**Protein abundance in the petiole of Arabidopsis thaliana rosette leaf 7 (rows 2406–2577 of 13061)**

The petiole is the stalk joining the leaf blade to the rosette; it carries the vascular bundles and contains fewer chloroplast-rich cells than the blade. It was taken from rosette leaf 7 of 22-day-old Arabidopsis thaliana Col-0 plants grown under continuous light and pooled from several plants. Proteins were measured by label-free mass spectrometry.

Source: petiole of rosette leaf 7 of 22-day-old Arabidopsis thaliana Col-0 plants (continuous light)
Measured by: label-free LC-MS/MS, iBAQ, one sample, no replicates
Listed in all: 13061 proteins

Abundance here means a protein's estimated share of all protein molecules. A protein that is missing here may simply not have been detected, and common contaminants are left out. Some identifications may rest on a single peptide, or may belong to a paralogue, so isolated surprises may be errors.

{"gene": "PUX4", "protein": "Plant UBX domain-containing protein 4", "amount (ppm)": 51}
{"gene": "RPS15AD", "protein": "Small ribosomal subunit protein uS8x", "amount (ppm)": 51}
{"gene": "AP2M", "protein": "AP-2 complex subunit mu", "amount (ppm)": 51}
{"gene": "HMGS", "protein": "Hydroxymethylglutaryl-CoA synthase", "amount (ppm)": 51}
{"gene": "RHIP1", "protein": "RGS1-HXK1-interacting protein 1", "amount (ppm)": 51}
{"gene": "At2g35820", "protein": "Uncharacterized protein At2g35820", "amount (ppm)": 51}
{"gene": "ECA1", "protein": "Calcium-transporting ATPase 1, endoplasmic reticulum-type", "amount (ppm)": 51}
{"gene": "IDH2", "protein": "Isocitrate dehydrogenase [NAD] regulatory subunit 2, mitochondrial", "amount (ppm)": 51}
{"gene": "At3g01980", "protein": "NAD(P)-binding Rossmann-fold superfamily protein", "amount (ppm)": 51}
{"gene": "AVPL1", "protein": "Pyrophosphate-energized membrane proton pump 2", "amount (ppm)": 51}
{"gene": "RER3", "protein": "Protein RETICULATA-RELATED 3, chloroplastic", "amount (ppm)": 51}
{"gene": "At3g15680", "protein": "At3g15680", "amount (ppm)": 51}
{"gene": "CPP1", "protein": "Protein CHAPERONE-LIKE PROTEIN OF POR1, chloroplastic", "amount (ppm)": 50}
{"gene": "AGD2", "protein": "Probable aldo-keto reductase 2", "amount (ppm)": 50}
{"gene": "DCP5", "protein": "Protein decapping 5", "amount (ppm)": 50}
{"gene": "PAP10", "protein": "Purple acid phosphatase 10", "amount (ppm)": 50}
{"gene": "DEGP5", "protein": "Protease Do-like 5, chloroplastic", "amount (ppm)": 50}
{"gene": "PYD2", "protein": "Dihydropyrimidinase", "amount (ppm)": 50}
{"gene": "HLB1", "protein": "Protein HLB1", "amount (ppm)": 50}
{"gene": "DSK2A", "protein": "Ubiquitin domain-containing protein DSK2a", "amount (ppm)": 50}
{"gene": "PPD2", "protein": "PsbP domain-containing protein 2, chloroplastic", "amount (ppm)": 50}
{"gene": "ndhF", "protein": "NAD(P)H-quinone oxidoreductase subunit 5, chloroplastic", "amount (ppm)": 50}
{"gene": "CYP98A3", "protein": "Cytochrome P450 98A3", "amount (ppm)": 50}
{"gene": "ERD15", "protein": "Protein EARLY RESPONSIVE TO DEHYDRATION 15", "amount (ppm)": 50}
{"gene": "OVA1", "protein": "Methionine--tRNA ligase, chloroplastic/mitochondrial", "amount (ppm)": 50}
{"gene": "PIP1-1", "protein": "Aquaporin PIP1-1", "amount (ppm)": 50}
{"gene": "PP2AA3", "protein": "Serine/threonine-protein phosphatase 2A 65 kDa regulatory subunit A gamma isoform", "amount (ppm)": 50}
{"gene": "U2A'", "protein": "U2 small nuclear ribonucleoprotein A'", "amount (ppm)": 50}
{"gene": "CML10", "protein": "Calmodulin-like protein 10", "amount (ppm)": 50}
{"gene": "TIC32", "protein": "Short-chain dehydrogenase TIC 32, chloroplastic", "amount (ppm)": 50}
{"gene": "HST", "protein": "Shikimate O-hydroxycinnamoyltransferase", "amount (ppm)": 50}
{"gene": "At5g61240", "protein": "Cf-5 disease resistance protein-like", "amount (ppm)": 50}
{"gene": "At5g37475", "protein": "Eukaryotic translation initiation factor 3 subunit J", "amount (ppm)": 50}
{"gene": "At5g19485", "protein": "Translation initiation factor eIF2B subunit gamma", "amount (ppm)": 50}
{"gene": "At3g62820", "protein": "Pectinesterase inhibitor domain-containing protein", "amount (ppm)": 50}
{"gene": "At4g33760", "protein": "Aspartate--tRNA ligase, chloroplastic/mitochondrial", "amount (ppm)": 50}
{"gene": "At1g21670", "protein": "(thale cress) hypothetical protein", "amount (ppm)": 50}
{"gene": "At2g26230", "protein": "Uricase", "amount (ppm)": 50}
{"gene": "TPC1", "protein": "Two pore calcium channel protein 1", "amount (ppm)": 50}
{"gene": "APY2", "protein": "Apyrase 2", "amount (ppm)": 50}
{"gene": "CSN3", "protein": "COP9 signalosome complex subunit 3", "amount (ppm)": 50}
{"gene": "ABCB19", "protein": "ABC transporter B family member 19", "amount (ppm)": 50}
{"gene": "RANBP1C", "protein": "Ran-binding protein 1 homolog c", "amount (ppm)": 50}
{"gene": "CHX20", "protein": "Cation/H(+) antiporter 20", "amount (ppm)": 50}
{"gene": "MTX1", "protein": "Mitochondrial outer membrane import complex protein METAXIN", "amount (ppm)": 50}
{"gene": "At5g65840", "protein": "Thioredoxin superfamily protein", "amount (ppm)": 49}
{"gene": "SSL7", "protein": "Protein STRICTOSIDINE SYNTHASE-LIKE 7", "amount (ppm)": 49}
{"gene": "CPK11", "protein": "Calcium-dependent protein kinase 11", "amount (ppm)": 49}
{"gene": "UBP14", "protein": "Ubiquitin carboxyl-terminal hydrolase 14", "amount (ppm)": 49}
{"gene": "AXR1", "protein": "NEDD8-activating enzyme E1 regulatory subunit AXR1", "amount (ppm)": 49}
{"gene": "HSP70-2", "protein": "Heat shock 70 kDa protein 2", "amount (ppm)": 49}
{"gene": "At1g15125", "protein": "S-adenosyl-L-methionine-dependent methyltransferases superfamily protein", "amount (ppm)": 49}
{"gene": "JMJ30", "protein": "Lysine-specific demethylase JMJ30", "amount (ppm)": 49}
{"gene": "APG3", "protein": "Peptide chain release factor APG3, chloroplastic", "amount (ppm)": 49}
{"gene": "At1g31730", "protein": "AP-4 complex subunit epsilon", "amount (ppm)": 49}
{"gene": "USP", "protein": "UDP-sugar pyrophosphorylase", "amount (ppm)": 49}
{"gene": "WHY1", "protein": "Single-stranded DNA-binding protein WHY1, chloroplastic", "amount (ppm)": 49}
{"gene": "ATR1", "protein": "NADPH--cytochrome P450 reductase 1", "amount (ppm)": 49}
{"gene": "PSAT2", "protein": "Phosphoserine aminotransferase 2, chloroplastic", "amount (ppm)": 49}
{"gene": "FLAP1", "protein": "FLUCTUATING-LIGHT-ACCLIMATION protein 1, chloroplastic", "amount (ppm)": 49}
{"gene": "GLP10", "protein": "Germin-like protein subfamily 2 member 4", "amount (ppm)": 49}
{"gene": "CYP706A6", "protein": "", "amount (ppm)": 49}
{"gene": "GLX2-4", "protein": "Probable hydroxyacylglutathione hydrolase 2, chloroplastic", "amount (ppm)": 49}
{"gene": "RABA2A", "protein": "Ras-related protein RABA2a", "amount (ppm)": 49}
{"gene": "At3g03980", "protein": "NADPH-dependent aldehyde reductase-like protein, chloroplastic", "amount (ppm)": 49}
{"gene": "ABA2", "protein": "Xanthoxin dehydrogenase", "amount (ppm)": 49}
{"gene": "ACA8", "protein": "Calcium-transporting ATPase 8, plasma membrane-type", "amount (ppm)": 49}
{"gene": "At3g15020", "protein": "Malate dehydrogenase 2, mitochondrial", "amount (ppm)": 49}
{"gene": "QS", "protein": "Quinolinate synthase, chloroplastic", "amount (ppm)": 49}
{"gene": "VSR1", "protein": "Vacuolar-sorting receptor 1", "amount (ppm)": 49}
{"gene": "SSL4", "protein": "Protein STRICTOSIDINE SYNTHASE-LIKE 4", "amount (ppm)": 49}
{"gene": "At5g18970", "protein": "(thale cress) hypothetical protein", "amount (ppm)": 49}
{"gene": "HISN6A", "protein": "", "amount (ppm)": 49}
{"gene": "ACA11", "protein": "Putative calcium-transporting ATPase 11, plasma membrane-type", "amount (ppm)": 49}
{"gene": "UGLYAH", "protein": "(S)-ureidoglycine aminohydrolase", "amount (ppm)": 49}
{"gene": "ALDH3I1", "protein": "Aldehyde dehydrogenase family 3 member I1, chloroplastic", "amount (ppm)": 49}
{"gene": "ABC1K8", "protein": "Protein ACTIVITY OF BC1 COMPLEX KINASE 8, chloroplastic", "amount (ppm)": 48}
{"gene": "GUN4", "protein": "Tetrapyrrole-binding protein, chloroplastic", "amount (ppm)": 48}
{"gene": "CAD1", "protein": "Probable cinnamyl alcohol dehydrogenase 1", "amount (ppm)": 48}
{"gene": "KEA2", "protein": "K(+) efflux antiporter 2, chloroplastic", "amount (ppm)": 48}
{"gene": "LHCA5", "protein": "Photosystem I chlorophyll a/b-binding protein 5, chloroplastic", "amount (ppm)": 48}
{"gene": "At1g21770", "protein": "Acyl-CoA N-acyltransferases (NAT) superfamily protein", "amount (ppm)": 48}
{"gene": "PAHX", "protein": "Phytanoyl-CoA dioxygenase", "amount (ppm)": 48}
{"gene": "At1g06690", "protein": "Uncharacterized oxidoreductase At1g06690, chloroplastic", "amount (ppm)": 48}
{"gene": "MTK", "protein": "Methylthioribose kinase", "amount (ppm)": 48}
{"gene": "RPL18AC", "protein": "Large ribosomal subunit protein eL20x", "amount (ppm)": 48}
{"gene": "AT3G62840", "protein": "", "amount (ppm)": 48}
{"gene": "SLY1", "protein": "SEC1 family transport protein SLY1", "amount (ppm)": 48}
{"gene": "At1g18270", "protein": "Ketose-bisphosphate aldolase class-II family protein", "amount (ppm)": 48}
{"gene": "EMB2768", "protein": "Tyrosine--tRNA ligase, chloroplastic/mitochondrial", "amount (ppm)": 48}
{"gene": "At1g62780", "protein": "Dimethylallyl, adenosine tRNA methylthiotransferase", "amount (ppm)": 48}
{"gene": "AGAL2", "protein": "Alpha-galactosidase 2", "amount (ppm)": 48}
{"gene": "RPS3C", "protein": "Small ribosomal subunit protein uS3x", "amount (ppm)": 48}
{"gene": "At1g18060", "protein": "Uncharacterized protein", "amount (ppm)": 48}
{"gene": "ATJ2", "protein": "Chaperone protein dnaJ 2", "amount (ppm)": 48}
{"gene": "At1g71480", "protein": "Nuclear transport factor 2 (NTF2) family protein", "amount (ppm)": 48}
{"gene": "XTH8", "protein": "Probable xyloglucan endotransglucosylase/hydrolase protein 8", "amount (ppm)": 48}
{"gene": "CXE5", "protein": "Probable carboxylesterase 5", "amount (ppm)": 48}
{"gene": "PRP39-1", "protein": "Pre-mRNA-processing factor 39-1", "amount (ppm)": 48}
{"gene": "PP2A1", "protein": "Serine/threonine-protein phosphatase PP2A-1 catalytic subunit", "amount (ppm)": 48}
{"gene": "CBC2", "protein": "Serine/threonine-protein kinase 52", "amount (ppm)": 48}
{"gene": "URH2", "protein": "Probable uridine nucleosidase 2", "amount (ppm)": 48}
{"gene": "At4g32590", "protein": "2Fe-2S ferredoxin-type domain-containing protein", "amount (ppm)": 48}
{"gene": "EPSIN1", "protein": "Clathrin interactor EPSIN 1", "amount (ppm)": 48}
{"gene": "QCR6-1", "protein": "Cytochrome b-c1 complex subunit 6-1, mitochondrial", "amount (ppm)": 47}
{"gene": "OVA4", "protein": "Tryptophan--tRNA ligase, chloroplastic/mitochondrial", "amount (ppm)": 47}
{"gene": "NAS4", "protein": "Probable nicotianamine synthase 4", "amount (ppm)": 47}
{"gene": "PEX4", "protein": "Protein PEROXIN-4", "amount (ppm)": 47}
{"gene": "ACP3", "protein": "Acyl carrier protein 3, chloroplastic", "amount (ppm)": 47}
{"gene": "GRXS17", "protein": "Monothiol glutaredoxin-S17", "amount (ppm)": 47}
{"gene": "HSP90-3", "protein": "Heat shock protein 90-3", "amount (ppm)": 47}
{"gene": "CLPC2", "protein": "Chaperone protein ClpC2, chloroplastic", "amount (ppm)": 47}
{"gene": "BGLU40", "protein": "Beta-glucosidase 40", "amount (ppm)": 47}
{"gene": "SG1", "protein": "protein SLOW GREEN 1, chloroplastic", "amount (ppm)": 47}
{"gene": "BRO1", "protein": "Vacuolar-sorting protein BRO1", "amount (ppm)": 47}
{"gene": "At2g35450", "protein": "Uncharacterized protein At2g35450", "amount (ppm)": 47}
{"gene": "NATA1", "protein": "L-ornithine N5-acetyltransferase NATA1", "amount (ppm)": 47}
{"gene": "At1g76870", "protein": "(thale cress) hypothetical protein", "amount (ppm)": 47}
{"gene": "PDIL5-4", "protein": "Protein disulfide-isomerase 5-4", "amount (ppm)": 47}
{"gene": "ELI5", "protein": "Phenylacetaldehyde synthase", "amount (ppm)": 47}
{"gene": "VPS33", "protein": "Vacuolar protein-sorting-associated protein 33 homolog", "amount (ppm)": 47}
{"gene": "TED6", "protein": "Protein TRACHEARY ELEMENT DIFFERENTIATION-RELATED 6", "amount (ppm)": 47}
{"gene": "FKBP18", "protein": "Peptidyl-prolyl cis-trans isomerase FKBP18, chloroplastic", "amount (ppm)": 47}
{"gene": "LRR-RLK", "protein": "Probable leucine-rich repeat receptor-like serine/threonine-protein kinase At3g14840", "amount (ppm)": 47}
{"gene": "NQR", "protein": "NADPH:quinone oxidoreductase", "amount (ppm)": 47}
{"gene": "GPP2", "protein": "(DL)-glycerol-3-phosphatase 2", "amount (ppm)": 47}
{"gene": "AT4G30996", "protein": "", "amount (ppm)": 47}
{"gene": "At4g26910", "protein": "Dihydrolipoyllysine-residue succinyltransferase component of 2-oxoglutarate dehydrogenase complex 2, mitochondrial", "amount (ppm)": 47}
{"gene": "AT5G51410", "protein": "", "amount (ppm)": 47}
{"gene": "PAL1", "protein": "Phenylalanine ammonia-lyase 1", "amount (ppm)": 47}
{"gene": "LHCA6", "protein": "Photosystem I chlorophyll a/b-binding protein 6, chloroplastic", "amount (ppm)": 47}
{"gene": "BXL6", "protein": "Probable beta-D-xylosidase 6", "amount (ppm)": 46}
{"gene": "FLK", "protein": "Flowering locus K homology domain", "amount (ppm)": 46}
{"gene": "VHA-a2", "protein": "V-type proton ATPase subunit a2", "amount (ppm)": 46}
{"gene": "BCAT5", "protein": "Branched-chain-amino-acid aminotransferase 5, chloroplastic", "amount (ppm)": 46}
{"gene": "SOUL-1", "protein": "", "amount (ppm)": 46}
{"gene": "At1g07700", "protein": "Thioredoxin-like 4, chloroplastic", "amount (ppm)": 46}
{"gene": "GSTF7", "protein": "Glutathione S-transferase F7", "amount (ppm)": 46}
{"gene": "At2g18770", "protein": "Signal recognition particle receptor subunit beta", "amount (ppm)": 46}
{"gene": "ANN4", "protein": "Annexin D4", "amount (ppm)": 46}
{"gene": "SDP6", "protein": "Glycerol-3-phosphate dehydrogenase SDP6, mitochondrial", "amount (ppm)": 46}
{"gene": "AT5G08570", "protein": "", "amount (ppm)": 46}
{"gene": "RABG3E", "protein": "Ras-related protein RABG3e", "amount (ppm)": 46}
{"gene": "PTEN2A", "protein": "Phosphatidylinositol 3,4,5-trisphosphate 3-phosphatase and protein-tyrosine-phosphatase PTEN2A", "amount (ppm)": 46}
{"gene": "PAE2", "protein": "Proteasome subunit alpha type-5-B", "amount (ppm)": 46}
{"gene": "At2g34560", "protein": "(thale cress) hypothetical protein", "amount (ppm)": 46}
{"gene": "HPAT1", "protein": "Hydroxyproline O-arabinosyltransferase 1", "amount (ppm)": 46}
{"gene": "FMOGS-OX5", "protein": "Flavin-containing monooxygenase FMO GS-OX5", "amount (ppm)": 46}
{"gene": "FAD6", "protein": "Omega-6 fatty acid desaturase, chloroplastic", "amount (ppm)": 46}
{"gene": "At2g21385", "protein": "Uncharacterized protein", "amount (ppm)": 46}
{"gene": "SGT1A", "protein": "Protein SGT1 homolog A", "amount (ppm)": 46}
{"gene": "FD3", "protein": "Ferredoxin-3, chloroplastic", "amount (ppm)": 46}
{"gene": "At3g05950", "protein": "Germin-like protein subfamily 1 member 7", "amount (ppm)": 46}
{"gene": "At1g21080", "protein": "At1g21080/T22I11_9", "amount (ppm)": 46}
{"gene": "PER33", "protein": "Peroxidase 33", "amount (ppm)": 46}
{"gene": "ARP7", "protein": "Actin-related protein 7", "amount (ppm)": 46}
{"gene": "At1g04960", "protein": "F13M7.5 protein", "amount (ppm)": 46}
{"gene": "NRPB9B", "protein": "DNA-directed RNA polymerases II, IV and V subunit 9B", "amount (ppm)": 46}
{"gene": "SDR2b", "protein": "Short-chain dehydrogenase/reductase 2b", "amount (ppm)": 46}
{"gene": "FTSH11", "protein": "ATP-dependent zinc metalloprotease FTSH 11, chloroplastic/mitochondrial", "amount (ppm)": 46}
{"gene": "SCPL34", "protein": "Serine carboxypeptidase-like 34", "amount (ppm)": 46}
{"gene": "GRH1", "protein": "GRR1-like protein 1", "amount (ppm)": 46}
{"gene": "THA2", "protein": "Probable low-specificity L-threonine aldolase 2", "amount (ppm)": 45}
{"gene": "SBE2.1", "protein": "1,4-alpha-glucan-branching enzyme 2-1, chloroplastic/amyloplastic", "amount (ppm)": 45}
{"gene": "CYP97A3", "protein": "Protein LUTEIN DEFICIENT 5, chloroplastic", "amount (ppm)": 45}
{"gene": "RPL36AA", "protein": "Large ribosomal subunit protein eL42z/eL42y", "amount (ppm)": 45}
{"gene": "AT3G11070", "protein": "", "amount (ppm)": 45}
{"gene": "PPDK", "protein": "Pyruvate, phosphate dikinase 1, chloroplastic", "amount (ppm)": 45}
{"gene": "HCAR", "protein": "7-hydroxymethyl chlorophyll a reductase, chloroplastic", "amount (ppm)": 45}
{"gene": "ENODL13", "protein": "Early nodulin-like protein 13", "amount (ppm)": 45}
{"gene": "MSI1", "protein": "Histone-binding protein MSI1", "amount (ppm)": 45}
{"gene": "ECI3", "protein": "Enoyl-CoA delta isomerase 3", "amount (ppm)": 45}